Daidzin

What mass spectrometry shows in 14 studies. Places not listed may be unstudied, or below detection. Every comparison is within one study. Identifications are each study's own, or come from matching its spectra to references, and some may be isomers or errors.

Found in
feces (Mus musculus)	4 studies
intestinal contents (Mus musculus)	2 studies
hypocotyl (Glycine max with Rhizoctonia solani)	1 study
seed (Glycine max)	1 study
root (Glycine max)	1 study
feces (Mus musculus with Limosilactobacillus fermentum)	1 study
intestinal contents (Mus musculus with Escherichia coli)	1 study
jejunal contents (Sus scrofa)	1 study
soil (microbial community with Glycine max)	1 study
stinky tofu brine (microbial community with Glycine max)	1 study

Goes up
Bradyrhizobium LZ3-2 inoculation vs uninoculated, 60 days in acidic soil [roots of Stylosanthes guianensis grown in acidic soil]: 3× (n=3)

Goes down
1% mucin in drinking water (1 month) vs normal water [feces of male C57BL/6N mice]: 5.2× (n=5)
15 days vs 0 days of fermentation [Changsha stinky tofu fermentation brine]: 100× (n=6)
30 days vs 0 days of fermentation [Changsha stinky tofu fermentation brine]: 170× (n=6)
45 days vs 0 days of fermentation [Changsha stinky tofu fermentation brine]: 120× (n=6)
60 days vs 0 days of fermentation [Changsha stinky tofu fermentation brine]: 69× (n=6)